Title: Metabolites annotated by negative-mode LC-MS in plasma of adolescent male endurance athletes (Homo sapiens)

Plasma from adolescent male endurance athletes native to moderate altitude (about 2600 m) or to low altitude (about 1000 m) was extracted with cold methanol–ethanol. The extracts were analysed by reverse-phase liquid chromatography with high-resolution mass spectrometry in negative ionization mode, which favours acidic lipids and anions. The list pools both groups and records which compounds were named, not their amounts.

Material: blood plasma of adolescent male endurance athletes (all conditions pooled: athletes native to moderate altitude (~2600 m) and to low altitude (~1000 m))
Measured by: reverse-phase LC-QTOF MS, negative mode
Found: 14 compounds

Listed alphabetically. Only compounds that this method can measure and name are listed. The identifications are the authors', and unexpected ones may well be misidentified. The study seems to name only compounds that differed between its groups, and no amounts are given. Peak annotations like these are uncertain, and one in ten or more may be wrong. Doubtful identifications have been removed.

Arachidonic acid
Dihydrouridine
Dihydroxycholanoic acid
Dihydroxyeicosatrienoic acid
Glycochenodeoxycholic acid or Glycodeoxycholic acid or Glycoursodeoxycholic acid
Glycoursodeoxycholic acid
HETE
LPE 16:0
LPE 18:1
LPI 16:0
LPI 18:1
LPI 18:2
LPI 20:4
Sphinganine 1-phosphate

Most names are lipid signalling molecules or lipid-derived species. These include arachidonic acid and two of its oxidized products (HETE and a dihydroxyeicosatrienoic acid), lysophosphatidylethanolamines and lysophosphatidylinositols, and sphinganine 1-phosphate. Glycine-conjugated dihydroxy bile acids are also present, but several isomers share one mass, so the exact bile acid is uncertain.